Title: Polar metabolites in whole saliva of caries-free young adults (HILIC, widely targeted LC-MS/MS)

Whole saliva was collected from caries-free Chinese college students after a two-hour fast and a water rinse. The participants were free of fluorosis, periodontitis and other oral or systemic disease and had not used antibiotics in the preceding six months. Polar metabolites were measured by hydrophilic-interaction chromatography and multiple reaction monitoring against a library of reference standards. Saliva mixes host secretions, gingival fluid and products of the oral bacteria, so its small molecules come from both host and microbes.

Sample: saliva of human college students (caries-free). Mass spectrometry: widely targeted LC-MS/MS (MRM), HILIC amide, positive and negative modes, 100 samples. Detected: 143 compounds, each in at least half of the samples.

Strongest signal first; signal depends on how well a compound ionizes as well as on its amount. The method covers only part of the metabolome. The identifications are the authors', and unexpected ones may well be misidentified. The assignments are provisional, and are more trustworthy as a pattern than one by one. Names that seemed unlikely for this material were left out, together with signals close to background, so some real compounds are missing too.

1. Phenylalanine
2. Creatinine
3. Proline
4. Leu-Phe
5. Taurine
6. Urea
7. Leu-Leu
8. Glycerophosphocholine
9. Lysine
10. 5-Aminopentanoic acid
11. Lactic acid
12. Allantoin
13. Adenosine
14. Phe-Tyr
15. Hypoxanthine
16. Val-Ile
17. Succinic acid
18. 4-Acetamidobutanoic acid
19. Xanthine
20. Dimethylglycine
21. Stachydrine
22. Valine
23. CAR 4:0
24. Leu-Ala
25. Phosphoethanolamine
26. Phe-Gly
27. Gly-Pro
28. gamma-Glu-Glu
29. Pyruvic acid
30. N1,N8-Diacetylspermidine
31. Glutamic acid
32. Leu-Trp
33. Ile-Tyr
34. Glutamine
35. Deoxyadenosine
36. Xanthurenic acid
37. Pro-Lys
38. Citrulline
39. Isoleucine
40. Pro-Val
41. Adenine
42. Cytidine
43. Histidine
44. Val-Tyr
45. N-Acetylglucosamine
46. Cytosine
47. Trp-Ile
48. cis-Aconitic acid
49. Creatine
50. Uric acid
51. 2-Hydroxy-3-methylbutyric acid
52. Ile-Ala
53. Leucine
54. Trigonelline
55. Ile-Phe
56. Urocanic acid
57. Pseudouridine
58. Tyr-Ser
59. Ser-Ala
60. Tyr-Pro
61. Lys-Leu
62. Leu-Thr
63. Nicotinic acid
64. Inosine
65. Guanine
66. Ala-Ala
67. 1-Methylxanthine
68. 2-Oxoglutaric acid
69. N-Acetylarginine
70. Lys-Ser
71. 3-Hydroxyisovaleric acid
72. Trp-Val
73. N-Acetylgalactosamine
74. 1,5-Anhydroglucitol
75. N-Acetylaspartic acid
76. Leu-Glu
77. Ser-Arg
78. Glycine
79. beta-Alanine
80. Thr-Leu
81. Thr-Ile
82. Pro-Glu
83. Guanosine
84. N-Acetylputrescine
85. Val-Asp
86. Deoxycytidine
87. Pipecolic acid
88. Pro-Gly
89. Lys-Val
90. N-Acetylglutamine
91. N-Acetylglutamic acid
92. Val-Ala
93. Ser-Ser
94. Trp-Pro
95. Adipic acid
96. Alanine
97. 2-Hydroxybutyric acid
98. N2,N2-Dimethylguanosine
99. Ser-Val
100. Pro-Ser
101. Aspartic acid
102. gamma-Glu-Gln
103. Ile-Gly
104. Ser-Gln
105. Leu-Met
106. N-Acetyltyrosine
107. Trimethylamine N-oxide
108. Pyridoxine
109. 4-Hydroxybenzoic acid
110. Phenylacetylglutamine
111. Trp-Leu
112. Fructose
113. Val-Arg
114. Tyrosine
115. Tryptophan
116. Uridine
117. Thr-Arg
118. Sucrose
119. Trp-Thr
120. 3-Hydroxybutyric acid
121. gamma-Glu-Gly
122. Pyroglutamic acid
123. Val-Met: detected in 99 of 100
124. Sorbitol: detected in 99 of 100
125. Mannitol
126. Tyr-Val: detected in 99 of 100
127. Fucose
128. Arabitol
129. Guanidoacetic acid
130. N1-Acetylspermidine
131. Riboflavin
132. Met-Val: detected in 98 of 100
133. Val-Val
134. Val-Lys: detected in 99 of 100
135. Leu-Asn: detected in 98 of 100
136. Thr-Glu
137. N-Acetylornithine
138. Trp-Ala
139. Tyr-Tyr
140. Phe-Lys: detected in 99 of 100
141. N-Acetylalanine
142. Tyr-Glu: detected in 97 of 100
143. Thr-Val

Many of the detected species are dipeptides such as Leu-Phe, Leu-Leu and Phe-Tyr, which likely come from breakdown of salivary proteins by host and bacterial proteases. Host nitrogen metabolites such as creatinine, urea, taurine and allantoin appear alongside dietary compounds like stachydrine and trigonelline. Signal in targeted MRM depends on how well each compound ionizes, so ranks across different compounds are only a rough guide to their relative amounts.​